# TG 18:3_34:0

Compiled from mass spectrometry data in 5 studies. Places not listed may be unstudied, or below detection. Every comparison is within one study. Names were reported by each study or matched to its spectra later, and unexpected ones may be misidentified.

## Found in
* blood serum (Homo sapiens) [1 study]
* blood plasma (Homo sapiens) [1 study]
* breast cancer cell lines (Homo sapiens) [1 study]
* EO771 cells (Mus musculus) [1 study]

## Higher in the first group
* 6 months after COVID-19 hospitalization vs healthy controls — EDTA blood plasma of adults — 1.5x (n=28)

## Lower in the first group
* palmitoleic acid (5 µM, 2 days) vs DMSO — mouse EO771 breast cancer cells — 1.7x (n=3)
* lymphatic endothelial cell ablation (Lyve1-DTA) vs Lyve1-tdTomato control, both after tooth extraction — upper jaw bone around the first molar extraction site of 10-week-old mice — 2.3x (n=6)